## Negative-mode lipidome of wild-type male mouse liver

Whole liver from wild-type male mice was analysed as a reference group in a study of the genetic and hormonal basis of sex differences in hepatic lipid metabolism. Lipids were extracted with MTBE, separated by C18 reversed-phase chromatography, and detected in negative ion mode on an Orbitrap instrument.

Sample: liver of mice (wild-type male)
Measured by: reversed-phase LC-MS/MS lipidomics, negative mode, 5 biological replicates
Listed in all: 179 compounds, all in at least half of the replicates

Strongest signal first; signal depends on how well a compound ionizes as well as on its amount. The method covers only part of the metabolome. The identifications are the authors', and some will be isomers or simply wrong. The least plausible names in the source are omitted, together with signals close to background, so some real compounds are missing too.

PE 18:0_20:4
PE 16:0_22:6
PC 16:0_18:2
PI 18:0_20:4
PE 16:0_20:4
Cer 18:1;O2/24:0
PC 16:0_18:1
PE 16:0_22:5
PC 16:0_20:4
Cer 18:1;O2/24:1
FA 18:1
PC 16:0_22:6
PE 18:1_22:6
PC 18:0_18:2
Cer 18:1;O2/22:0
FA 18:2
PE 16:0_18:2
PE 18:0_18:2
PE 18:0_22:6
PI 16:0_20:4
PI 18:0_20:3
Palmitic acid
PC 18:0_20:4
PE 18:1_18:2
PC 18:0_18:1
SM 18:1;O2/24:0
SM 18:1;O2/22:0
SM 18:1;O2/24:1
Cer 18:1;O2/23:0
CL 18:2_18:2_18:2_18:2
LPC 16:0
FA 20:4
PS 18:0_22:6
PG 16:0_18:1
PC 18:1_18:2
PC 18:0_22:6
PI 18:1_20:4
PS 18:0_20:4
PE 16:0_18:1
PC 16:0_16:0
PC 16:1_18:2
LPC 18:0
PE O-16:1_20:4
PI 16:0_18:2
SM 18:1;O2/23:0
PE 18:0_22:4
PC 18:1_22:6
PE 18:0_20:3
PG 18:0_18:2
FA 22:6
PC 18:1_20:4
PS 16:0_22:6
PI 18:0_18:2
Cer 18:1;O2/16:0
PC 16:0_16:1
PE O-18:1_20:4
PC 18:0_20:3
CL 18:1_18:2_18:2_18:2
FA 16:1
PI 18:1_18:2
SM 18:1;O2/16:0
PG 16:0_18:2
PE 18:0_18:1
PS 16:0_20:4
LPC 18:2
Cer 18:1;O2/22:1
PE 18:0_22:5
FA 18:3
PC 16:1_20:4
PE O-18:1_18:2
HexCer 18:1;O2/22:0
Cer 18:1;O2/20:0
LPE 18:0
PC 18:2_22:6
HexCer 18:1;O2/24:0
PI 16:0_22:6
FA 20:5
PE O-16:1_22:6
LPE 16:0
FA 20:3
PI 18:0_22:6
PE 18:2_22:6
LPC 20:4
PE O-18:1_22:6
CL 16:1_18:2_18:2_18:2
PC 16:0_18:0
PC 17:0_18:2
Cer 18:0;O2/22:0
Cer 18:0;O2/24:0
Cer 18:0;O2/24:1
HexCer 18:1;O2/24:1
PC 14:0_18:2
FA 20:1
FA 20:2
FA 22:4
FA 22:5
SM 18:1;O2/20:0
PC 18:0_22:5
CL 18:1_18:1_18:2_18:2
PI 18:0_22:5
LPC 18:1
PE 16:0_16:1
LPC 22:6
LPE 20:4
LPE 18:1
HexCer 18:1;O2/23:0
PC 17:0_20:4
PC 15:0_18:2
PE O-16:1_18:2
LPE 22:6
CL 16:1_18:1_18:2_18:2
Cer 18:1;O2/18:0
Cer 18:0;O2/16:0
SM 18:1;O2/18:0
PS 18:0_18:2
PC 15:0_18:1
PC 17:0_18:1
LPI 18:0
FA 22:1
PC O-16:0_20:4
PG 18:0_18:1
PS 18:0_18:1
PC O-18:1_20:4
CL 16:1_18:1_18:1_18:2
LPC 20:3
PE O-16:0_20:4
FA 24:1
Arachidic acid
LPE 18:2
PC O-16:0_16:0
PI 18:0_18:1
PA 16:0_18:2
Behenic acid
PC O-18:0_20:4
Myristic acid
PC 17:0_22:6
CL 16:0_18:1_18:1_18:2
HexCer 18:1;O2/20:0
PC 14:0_16:0
HexCer 18:1;O2/16:0
LPC 17:0
LPC 16:1
LPC 20:1
CL 16:0_16:1_18:1_18:2
PC O-16:1_20:4
Cer 18:0;O2/18:0
PA 16:0_20:4
LPE 16:1
PA 16:0_22:6
LPC 22:5
LPI 20:4
PA 16:0_18:1
LPC 18:3
LPC 20:2
PC O-16:0_22:6
LPC O-18:0
LPC 15:0
LPC 22:4
LPC O-16:0
GM3 34:1;O2
LPE 17:0
BA 24:1;O3;T
LPE 20:3
LPC 20:5
LPE 22:5
CL 18:1_18:1_18:1_18:2
PA 16:0_16:1
LPI 16:0
LPI 18:1
PA 18:1_18:2
PA 18:0_20:4
HexCer 18:1;O2/18:0
LPC 14:0
LPC O-18:1
LPE 22:4
LPE 20:5
LPE O-16:0
LPI 18:2
LPA 16:0

Stearoyl-arachidonoyl PE and PI and palmitoyl-docosahexaenoyl PE are among the strongest signals. Free fatty acids such as oleic, linoleic and palmitic acid are prominent in this mode because they ionize readily as anions. Ceramides with 22:0 to 24:1 acyl chains are also well represented.